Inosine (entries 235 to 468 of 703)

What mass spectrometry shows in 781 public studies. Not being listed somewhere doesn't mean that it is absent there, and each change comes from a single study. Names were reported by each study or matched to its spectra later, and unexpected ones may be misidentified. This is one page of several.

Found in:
- THLE-2 cells (Homo sapiens) — 1 study
- left atrial appendage (Homo sapiens) — 1 study
- monocytes (Homo sapiens) — 1 study
- synovial fluid (Homo sapiens) — 1 study
- nasal mucosa (Homo sapiens) — 1 study
- adipose tissue (Homo sapiens) — 1 study
- skin fibroblasts (Homo sapiens) — 1 study
- tear fluid (Homo sapiens) — 1 study
- seminal plasma (Homo sapiens) — 1 study
- platelets (Homo sapiens) — 1 study
- A549 cells (Homo sapiens with Alphainfluenzavirus influenzae) — 1 study
- glioma cells (Homo sapiens) — 1 study
- pluripotent stem cells (Homo sapiens) — 1 study
- definitive endoderm (Homo sapiens) — 1 study
- kidney (Homo sapiens) — 1 study
- vitreous humor (Homo sapiens) — 1 study
- biliary organoids (Homo sapiens) — 1 study
- Hep3B cells (Homo sapiens) — 1 study
- podocytes (Homo sapiens) — 1 study
- gastric cancer cell lines (Homo sapiens) — 1 study
- AGS cells (Homo sapiens with Helicobacter pylori) — 1 study
- corneal epithelial cells (Homo sapiens) — 1 study
- corneal epithelial cells (Homo sapiens with Panax notoginseng) — 1 study
- A2780/DDP cells (Homo sapiens) — 1 study
- breast (Homo sapiens) — 1 study
- bronchial epithelial lining fluid (Homo sapiens) — 1 study
- Ramos cells (Homo sapiens) — 1 study
- colorectal cancer organoids (Homo sapiens) — 1 study
- B cells (Homo sapiens) — 1 study
- B cells (Homo sapiens with Human gammaherpesvirus 4) — 1 study
- PC-3M cells (Homo sapiens) — 1 study
- ciPTEC cells (Homo sapiens) — 1 study
- skin (Homo sapiens) — 1 study
- HEK293T cells (Homo sapiens) — 1 study
- patient-derived xenograft tumor (Homo sapiens with Mus musculus) — 1 study
- meconium (Homo sapiens) — 1 study
- leukocytes (Homo sapiens) — 1 study
- HepaRG cells (Homo sapiens) — 1 study
- cerebrospinal fluid (Homo sapiens with Trypanosoma brucei) — 1 study
- blood plasma (Homo sapiens with Trypanosoma brucei) — 1 study
- U-87 MG cells (Homo sapiens) — 1 study
- U-373MG cells (Homo sapiens) — 1 study
- MIA PaCa-2 cells (Homo sapiens) — 1 study
- oropharynx (Homo sapiens) — 1 study
- uterine fluid (Homo sapiens) — 1 study
- SCC13 cells (Homo sapiens) — 1 study
- semen (Homo sapiens) — 1 study
- MCF-7 cells (Homo sapiens) — 1 study
- HSC-3 cells (Homo sapiens) — 1 study
- ciPTEC-14.4 cells (Homo sapiens) — 1 study
- NCI-H295R cells (Homo sapiens) — 1 study
- activated T cells (Homo sapiens) — 1 study
- glioblastoma xenograft (Homo sapiens with Mus musculus) — 1 study
- nasal mucus (Homo sapiens) — 1 study
- H9 embryonic stem cells (Homo sapiens) — 1 study
- regulatory T cells (Homo sapiens) — 1 study
- ascending aorta (Homo sapiens) — 1 study
- colorectum (Homo sapiens) — 1 study
- follicular fluid (Homo sapiens) — 1 study
- in vitro-differentiated adipocytes (Homo sapiens) — 1 study
- THP-1 cells (Homo sapiens) — 1 study
- pancreas (Homo sapiens) — 1 study
- Panc 10.05 cells (Homo sapiens) — 1 study
- HepG2 cells (Homo sapiens) — 1 study
- ISE6 cells (Ixodes scapularis with Anaplasma phagocytophilum) — 1 study
- ISE6 cells (Ixodes scapularis with Borrelia burgdorferi) — 1 study
- mycelium (Kitasatospora aureofaciens) — 1 study
- cultured cells (Klebsiella pneumoniae) — 1 study
- cultured cells (Komagataella phaffii) — 1 study
- fermented milk (Lactococcus lactis with Bos taurus) — 1 study
- whey (Lactococcus lactis with Bos taurus) — 1 study
- shoot (Lavandula angustifolia) — 1 study
- promastigotes (Leishmania lainsoni) — 1 study
- axenic amastigotes (Leishmania lainsoni) — 1 study
- aerial parts (Limoniastrum monopetalum) — 1 study
- hemolymph plasma (Litopenaeus vannamei with Vibrio parahaemolyticus) — 1 study
- bud (Lycium barbarum) — 1 study
- forewing (Lycorma delicatula) — 1 study
- anterior insular cortex (Macaca fascicularis) — 1 study
- parietal cortex (Macaca fascicularis) — 1 study
- primary visual cortex (Macaca fascicularis) — 1 study
- colon (Macaca fascicularis) — 1 study
- hemolymph (Macrobrachium rosenbergii) — 1 study
- flower bud (Malus domestica) — 1 study
- seed (Medicago truncatula) — 1 study
- cultured cells (Micromonas pusilla) — 1 study
- root (Monochasma savatieri) — 1 study
- blood serum (Moschus berezovskii) — 1 study
- glioblastoma (Mus musculus) — 1 study
- chondrocytes (Mus musculus) — 1 study
- duodenal contents (Mus musculus) — 1 study
- jejunal contents (Mus musculus) — 1 study
- ileal contents (Mus musculus) — 1 study
- feces (Mus musculus with Romboutsia ilealis) — 1 study
- enthesis interstitial fluid (Mus musculus) — 1 study
- lung (Mus musculus with Aspergillus fumigatus) — 1 study
- brown adipocytes (Mus musculus) — 1 study
- sperm (Mus musculus) — 1 study
- skin (Mus musculus) — 1 study
- blood (Mus musculus) — 1 study
- dorsal skin (Mus musculus) — 1 study
- B16 cells (Mus musculus) — 1 study
- C2C12 cells (Mus musculus) — 1 study
- bone marrow-derived dendritic cells (Mus musculus) — 1 study
- oral squamous cell carcinoma (Mus musculus) — 1 study
- femur (Mus musculus) — 1 study
- heart left ventricle (Mus musculus) — 1 study
- feces (Mus musculus with Rhizopus microsporus) — 1 study
- jejunum (Mus musculus) — 1 study
- medial prefrontal cortex (Mus musculus) — 1 study
- BV-2 cells (Mus musculus) — 1 study
- frontal lobe (Mus musculus) — 1 study
- feces (Mus musculus with Limosilactobacillus fermentum) — 1 study
- 4T1 tumor (Mus musculus) — 1 study
- KPC cells (Mus musculus) — 1 study
- MSIE cells (Mus musculus) — 1 study
- MC3T3-E1 cells (Mus musculus) — 1 study
- intestine (Mus musculus) — 1 study
- colorectal tumor (Mus musculus) — 1 study
- subcutaneous adipose tissue (Mus musculus) — 1 study
- lung (Mus musculus) — 1 study
- liver tumor (Mus musculus) — 1 study
- proximal tubular epithelial cells (Mus musculus) — 1 study
- colonic contents (Mus musculus) — 1 study
- J2 macrophages (Mus musculus) — 1 study
- J2 macrophages (Mus musculus with Cowpox virus) — 1 study
- gut contents (Mus musculus) — 1 study
- intestinal contents (Mus musculus with Escherichia coli) — 1 study
- stomach (Mus musculus) — 1 study
- NIH-3T3 cells (Mus musculus) — 1 study
- small intestinal content (Mus musculus) — 1 study
- lens fiber cells (Mus musculus) — 1 study
- epididymal white adipose tissue (Mus musculus) — 1 study
- visceral white adipose tissue (Mus musculus) — 1 study
- CD8-positive T cells (Mus musculus) — 1 study
- forebrain (Mus musculus with Toxoplasma gondii) — 1 study
- embryonic stem cells (Mus musculus) — 1 study
- prostate (Mus musculus) — 1 study
- fetal serum (Mus musculus) — 1 study
- entorhinal cortex (Mus musculus) — 1 study
- primary visual cortex (Mus musculus) — 1 study
- embryonic fibroblasts (Mus musculus) — 1 study
- peritoneal macrophages (Mus musculus) — 1 study
- macrophages (Mus musculus) — 1 study
- striatum (Mus musculus) — 1 study
- blood serum (Mus musculus with Babesia microti) — 1 study
- articular cartilage (Mus musculus) — 1 study
- bone marrow stromal cells (Mus musculus) — 1 study
- bone marrow monocytes (Mus musculus) — 1 study
- post-larva (Mytilus edulis) — 1 study
- leaf (Nicotiana tabacum with Bacillus velezensis) — 1 study
- leaf (Nicotiana tabacum with Enterobacter hormaechei) — 1 study
- leaf (Nicotiana tabacum) — 1 study
- head kidney monocytes/macrophages (Oreochromis niloticus) — 1 study
- blood serum (Oreochromis niloticus) — 1 study
- blood plasma (Oryctolagus cuniculus) — 1 study
- abdominal aorta (Oryctolagus cuniculus) — 1 study
- developing grain (Oryza sativa) — 1 study
- leaf (Oryza sativa) — 1 study
- blood plasma (Ovis aries) — 1 study
- colonic contents (Ovis aries) — 1 study
- rumen contents (Ovis aries) — 1 study
- milk (Ovis aries) — 1 study
- feces (Panthera tigris altaica) — 1 study
- gill (Penaeus vannamei) — 1 study
- mycelium (Penicillium italicum) — 1 study
- root (Peucedanum praeruptorum) — 1 study
- stem (Peucedanum praeruptorum) — 1 study
- leaf (Peucedanum praeruptorum) — 1 study
- flower (Peucedanum praeruptorum) — 1 study
- fruit (Peucedanum praeruptorum) — 1 study
- mycelium (Phytophthora nicotianae) — 1 study
- flower (Piper sarmentosum) — 1 study
- fruit (Piper sarmentosum) — 1 study
- stem (Piper sarmentosum) — 1 study
- root (Piper sarmentosum) — 1 study
- hemolymph (Plagiodera versicolora) — 1 study
- leaf (Populus deltoides) — 1 study
- phloem (Populus deltoides) — 1 study
- cultured cells (Prochlorococcus marinus) — 1 study
- cultured cells (Prymnesium polylepis) — 1 study
- cultured cells (Pseudo-nitzschia multistriata) — 1 study
- cultured cells (Pseudomonas umsongensis) — 1 study
- brain (Rattus norvegicus) — 1 study
- colon (Rattus norvegicus) — 1 study
- esophagus (Rattus norvegicus) — 1 study
- myocardium (Rattus norvegicus) — 1 study
- trigeminal nucleus caudalis (Rattus norvegicus) — 1 study
- blood plasma (Rattus norvegicus) — 1 study
- left ventricle (Rattus norvegicus) — 1 study
- INS-1 cells (Rattus norvegicus) — 1 study
- hippocampus (Rattus norvegicus) — 1 study
- CTX TNA2 cells (Rattus norvegicus) — 1 study
- NRK-49F cells (Rattus norvegicus) — 1 study
- feces (Rhinolophus ferrumequinum) — 1 study
- cultured cells (Ruegeria pomeroyi) — 1 study
- flower (Salix songarica) — 1 study
- leaf (Salix songarica) — 1 study
- gill (Scapharca subcrenata) — 1 study
- intestine (Seriola dumerili) — 1 study
- midgut (Sesamia inferens) — 1 study
- liver (Silurus meridionalis) — 1 study
- intestinal contents (Siniperca chuatsi) — 1 study
- leaf (Solanum habrochaites) — 1 study
- glandular trichome (Solanum habrochaites) — 1 study
- leaf (Solanum lycopersicum) — 1 study
- glandular trichome (Solanum lycopersicum) — 1 study
- leaf (Solanum tuberosum) — 1 study
- leaf (Solanum tuberosum with Phytophthora infestans) — 1 study
- whole plant (Spirodela polyrhiza) — 1 study
- cultured cells (Streptomyces clavuligerus) — 1 study
- cultured cells (Streptomyces virginiae) — 1 study
- embryo (Strongylocentrotus purpuratus) — 1 study
- oocytes (Sus scrofa) — 1 study
- biceps femoris muscle (Sus scrofa) — 1 study
- cervix (Sus scrofa) — 1 study
- endometrium (Sus scrofa) — 1 study
- jejunum (Sus scrofa) — 1 study
- placenta (Sus scrofa) — 1 study
- liver (Sus scrofa) — 1 study
- longissimus dorsi muscle (Sus scrofa) — 1 study
- jejunal contents (Sus scrofa) — 1 study
- IPEC-J2 cells (Sus scrofa) — 1 study
- IPEC-J2 cells (Sus scrofa with Porcine epidemic diarrhea virus) — 1 study
- IPEC-J2 cells (Sus scrofa with Rotavirus A) — 1 study
- IPEC-J2 cells (Sus scrofa with Rotavirus A with Porcine epidemic diarrhea virus) — 1 study
- cultured cells (Synechococcus sp.) — 1 study
- feces (Taeniopygia guttata) — 1 study
- pupa (Telenomus remus) — 1 study
- cultured cells (Tetraselmis chuii) — 1 study
- cultured cells (Thalassiosira pseudonana) — 1 study
- larva (Thitarodes xiaojinensis) — 1 study
- feces (Trachemys scripta elegans) — 1 study
- cultured cells (Trichosporon asahii) — 1 study